Metabolites in Lactobacillus fermentum H22B006 culture supernatant (positive ion mode)

Cell-free supernatant of Lactobacillus fermentum strain H22B006 was profiled by untargeted reverse-phase LC-MS/MS in positive ion mode. The strain was one of several probiotic candidates tested alongside gefitinib, an EGFR inhibitor used in non-small cell lung cancer. The material contains residual medium as well as bacterial products.

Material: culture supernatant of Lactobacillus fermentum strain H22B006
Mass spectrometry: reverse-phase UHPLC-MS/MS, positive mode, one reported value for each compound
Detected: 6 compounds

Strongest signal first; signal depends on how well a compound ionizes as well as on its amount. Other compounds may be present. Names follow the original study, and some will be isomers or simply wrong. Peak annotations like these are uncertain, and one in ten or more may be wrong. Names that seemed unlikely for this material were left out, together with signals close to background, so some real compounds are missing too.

Hypoxanthine
4-Aminobenzoic acid
Glucose
Ala-Tyr
Ornithine
Uridine

Hypoxanthine, a purine breakdown product, is the most intense identified compound. Glucose is also detected, probably residual carbon source from the medium. Ornithine can arise from arginine catabolism in lactobacilli.